## Metabolites detected in leaves of Vitex negundo by positive-mode LC-MS/MS

Vitex negundo, the five-leaved chaste tree, is a medicinal shrub whose leaves are the most widely used part. Leaves of field-grown plants were collected in midsummer and extracted with cold methanol/acetonitrile/water. The extracts were analysed by reversed-phase LC-MS/MS in positive ion mode. Compound names come from spectral library matching without authentic standards and are putative.

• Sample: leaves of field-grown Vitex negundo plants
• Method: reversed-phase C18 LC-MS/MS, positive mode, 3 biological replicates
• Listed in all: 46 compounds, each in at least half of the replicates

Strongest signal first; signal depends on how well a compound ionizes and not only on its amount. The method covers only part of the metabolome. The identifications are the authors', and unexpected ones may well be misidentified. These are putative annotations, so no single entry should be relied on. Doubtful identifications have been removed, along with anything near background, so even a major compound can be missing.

| rank | name |
| --- | --- |
| 1 | Choline |
| 2 | Vitamin E |
| 3 | Lutein |
| 4 | DG 16:0_18:1 |
| 5 | 12-Hydroxyjasmonic acid |
| 6 | 4',5,7-Trihydroxy-3,6-dimethoxyflavone |
| 7 | Trigonelline |
| 8 | Ursolic acid |
| 9 | MG 16:0 |
| 10 | LPC 18:1 |
| 11 | 6-Hydroxy-1-{[6-O-(4-hydroxybenzoyl)-beta-D-glucopyranosyl]oxy}-7-methylene-1,4a,5,6,7,7a-hexahydrocyclopenta[c]pyran-4-carboxylic acid |
| 12 | LPC 18:0 |
| 13 | MG 18:0 |
| 14 | Glycerophosphocholine |
| 15 | Luteolin 7-glucoside |
| 16 | LPC 18:3 |
| 17 | Campesterol |
| 18 | Loliolide |
| 19 | Stigmasterol |
| 20 | Nicotinamide |
| 21 | Isoquercitrin |
| 22 | MG 18:1 |
| 23 | Sucrose |
| 24 | Pyridoxine |
| 25 | 3-O-p-Coumaroylquinic acid |
| 26 | Betaine |
| 27 | Fructose |
| 28 | 9,12,13-Trihydroxy-15-octadecenoic acid |
| 29 | Quercetin |
| 30 | LPE 16:0 |
| 31 | Proline |
| 32 | Di-p-coumaroylputrescine |
| 33 | Guanine |
| 34 | Isoleucine |
| 35 | 5'-Methylthioadenosine |
| 36 | Uracil |
| 37 | Methionine |
| 38 | Glucose 6-phosphate |
| 39 | Chrysoeriol |
| 40 | Flavone C-dihexoside |
| 41 | Cytidine |
| 42 | Tyrosine |
| 43 | N-Acetylputrescine |
| 44 | Astragalin |
| 45 | Aspartic acid |
| 46 | Adenosine |

Choline, tocopherol, the carotenoid lutein and a diacylglycerol give the strongest signals, as expected from membrane and chloroplast constituents of green tissue. Specialized metabolites near the top include a methoxylated flavone (4',5,7-trihydroxy-3,6-dimethoxyflavone), jasmonate-related 12-hydroxyjasmonic acid and an iridoid glucoside esterified with 4-hydroxybenzoic acid, a type of iridoid known from Vitex. Intensities reflect ionization efficiency as well as amount.